# Metabolites of human serum from adults without intracerebral hemorrhage (positive-ion LC-MS)

These are control serum samples from a study of intracerebral hemorrhage, the bleeding into brain tissue that follows rupture of a cerebral vessel. The donors were fasting hospital patients aged 18 to 65 without the condition. Small molecules and lipids were extracted with organic solvent and measured by untargeted reversed-phase LC-MS in positive ion mode.

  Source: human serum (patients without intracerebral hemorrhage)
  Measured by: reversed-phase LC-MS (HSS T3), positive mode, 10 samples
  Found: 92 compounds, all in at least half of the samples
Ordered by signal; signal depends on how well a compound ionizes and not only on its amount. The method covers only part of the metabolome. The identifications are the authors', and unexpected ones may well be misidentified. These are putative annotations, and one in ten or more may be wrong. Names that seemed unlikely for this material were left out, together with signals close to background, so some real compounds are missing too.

| rank | name |
| --- | --- |
| 1 | PC 16:0_18:2 |
| 2 | LPC 18:1 |
| 3 | PC 18:1_18:1 |
| 4 | LPC 14:0 |
| 5 | LPC 15:0 |
| 6 | CAR 18:1 |
| 7 | Phenylalanine |
| 8 | Tryptophan |
| 9 | PC 18:0_20:4 |
| 10 | LPE 18:2 |
| 11 | Leucine |
| 12 | PC 16:0_22:6 |
| 13 | CAR 2:0 |
| 14 | Uric acid |
| 15 | Valine |
| 16 | Tyrosine |
| 17 | Glycochenodeoxycholic acid |
| 18 | Carnitine |
| 19 | SM 18:1;O2/18:1 |
| 20 | PC 18:0_22:6 |
| 21 | Urea |
| 22 | CAR 10:0 |
| 23 | CAR 18:0 |
| 24 | CAR 12:0 |
| 25 | LPC P-16:0 |
| 26 | LPC O-16:0 |
| 27 | Cortisol |
| 28 | PC P-18:0/20:4 |
| 29 | LPE 16:0 |
| 30 | LPC 17:0 |
| 31 | PC 18:0_22:5 |
| 32 | CAR 8:0 |
| 33 | Biliverdin |
| 34 | Choline |
| 35 | Creatine |
| 36 | Glutamine |
| 37 | Taurine |
| 38 | Glycocholic acid |
| 39 | Paraxanthine |
| 40 | MG 16:0 |
| 41 | Histidine |
| 42 | LPE 18:1 |
| 43 | PE 16:0_22:6 |
| 44 | Cholesterol |
| 45 | N-Acetylalanine |
| 46 | Creatinine |
| 47 | Stachydrine |
| 48 | LPC O-18:1 |
| 49 | Citric acid |
| 50 | N1-Methyl-2-pyridone-5-carboxamide |
| 51 | Arginine |
| 52 | CAR 5:0 |
| 53 | CAR 3:0 |
| 54 | Ala-Ser |
| 55 | PE 16:0_18:2 |
| 56 | CAR 4:0 |
| 57 | Kynurenine |
| 58 | Ser-Ala |
| 59 | Methionine |
| 60 | Cortisone |
| 61 | Thr-Glu |
| 62 | CAR 6:0 |
| 63 | Indole-3-acetic acid |
| 64 | Cholic acid |
| 65 | LPC 22:4 |
| 66 | Hypoxanthine |
| 67 | Uracil |
| 68 | Glycerophosphocholine |
| 69 | Nicotinamide |
| 70 | LPE 18:0 |
| 71 | Urobilin |
| 72 | Glutamic acid |
| 73 | Pantothenic acid |
| 74 | Palmitamide |
| 75 | Indole-3-propionic acid |
| 76 | 7-Methylguanine |
| 77 | LPC 20:0 |
| 78 | CAR 6:0;DC |
| 79 | Ornithine |
| 80 | Phe-Pro |
| 81 | N2,N2-Dimethylguanosine |
| 82 | Taurocholic acid |
| 83 | Hippuric acid |
| 84 | MG 18:0 |
| 85 | Phe-Asp |
| 86 | Mannitol |
| 87 | FA 18:1 |
| 88 | Kynurenic acid |
| 89 | Bilirubin |
| 90 | Hydroxycotinine |
| 91 | Tauroursodeoxycholic acid |
| 92 | 4-Hydroxyhippuric acid |

Phosphatidylcholines and lysophosphatidylcholines, which ionize readily in positive mode, dominate the top of the list, followed by a series of acylcarnitines from acetylcarnitine to oleoylcarnitine and essential amino acids. Diet and lifestyle leave visible traces, such as the caffeine metabolite paraxanthine, the plant betaine stachydrine and the nicotine metabolite hydroxycotinine. Heme breakdown products biliverdin, bilirubin and urobilin are also detected.